4-Amino-5-hydroxymethyl-2-methylpyrimidine

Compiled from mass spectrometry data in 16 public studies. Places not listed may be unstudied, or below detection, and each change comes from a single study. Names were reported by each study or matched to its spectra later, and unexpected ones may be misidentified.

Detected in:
feces (Homo sapiens); 3 studies
grain (Oryza sativa); 2 studies
seed (Amaranthus caudatus); 1 study
seed (Amaranthus cruentus); 1 study
seed (Amaranthus hypochondriacus); 1 study
cultured cells (Chaetoceros affinis); 1 study
feces (Felis catus); 1 study
cultured cells (Gephyrocapsa oceanica); 1 study
blood serum (Mus musculus); 1 study
cecal contents (Mus musculus); 1 study
blood plasma (Mus musculus); 1 study
feces (Mus musculus); 1 study
cecal content (Rattus norvegicus); 1 study
cultured cells (Saccharomyces cerevisiae); 1 study
leaf (Vitis vinifera); 1 study

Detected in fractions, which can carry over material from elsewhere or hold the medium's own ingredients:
seawater, dissolved fraction (microbial community); 1 study
coral reef seawater, dissolved fraction (microbial community); 1 study

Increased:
blood serum of adult female C57BL/6J mice | cecal transfer from exercise-trained vs sedentary donors, both with hindlimb immobilization | 2.5-fold (n=9)
cultured cells of the diatom Chaetoceros affinis CCMP159 | phosphorus stress vs nutrient replete | 7.7-fold (n=3)
cultured cells of the haptophyte Prymnesium (Chrysochromulina) polylepis CCMP1757 | nitrogen stress vs nutrient replete | 2.4-fold (n=3)
leaves of field-grown Vitis vinifera 'Malvasia Fina' vines | esca chlorotic leaves vs healthy vines | 1.9-fold (n=6)
leaves of field-grown Vitis vinifera 'Malvasia Fina' vines | esca scorched leaves vs healthy vines | 3.6-fold (n=6)
leaves of field-grown Vitis vinifera 'Malvasia Fina' vines | esca scorched vs chlorotic leaves | 1.8-fold (n=6)

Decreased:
cultured cells of the coccolithophore Gephyrocapsa oceanica RCC1303 | phosphorus stress vs nutrient replete | 2.1-fold (n=3)
feces of female C57BL/6J mice | antibiotic treatment vs untreated | quantified only in control (n=8)
dehusked grain of Hassawi red rice (Oryza sativa) | hd4 mutant vs wild type | 3.6-fold (n=3)
dehusked grain of Hassawi red rice (Oryza sativa) | multiplex Hd2/Hd4/Hd5/GS3/GN1a/Sd1 mutant vs wild type | 3.7-fold (n=3)
mature grains of Amaranthus cruentus | cultivar Hopi Red Dye vs Golden Giant | 2.4-fold (n=3)